# Lutein 5,6-epoxide

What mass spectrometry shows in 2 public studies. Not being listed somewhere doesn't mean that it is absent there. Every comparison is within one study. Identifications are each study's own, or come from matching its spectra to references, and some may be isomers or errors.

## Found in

• berry (Vitis vinifera) [2 studies]

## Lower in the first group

• berries of field-grown Vitis vinifera cv. Tocai Friulano grapevines; water deficit vs irrigated control, at 68 days after anthesis: 1.5-fold (n=4)
• whole berries of field-grown Vitis vinifera cv. Merlot; harvest (E-L 38) vs early green berry (E-L 31), well-watered: 2.2-fold (n=8)